**Lyciumoside IV**

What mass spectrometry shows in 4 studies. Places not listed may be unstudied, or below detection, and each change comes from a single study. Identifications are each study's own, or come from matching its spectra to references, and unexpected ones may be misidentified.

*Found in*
leaf (Nicotiana attenuata); 2 studies
frass (Manduca sexta); 1 study
shoot (Nicotiana attenuata); 1 study
shoot (Nicotiana tabacum); 1 study

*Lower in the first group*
GGPPS silencing vs wild type — leaves of 42-day-old elongated Nicotiana attenuata plants — 140x (n=5)
UGT91T1 silencing vs wild type — leaves of 42-day-old elongated Nicotiana attenuata plants — 10x (n=5)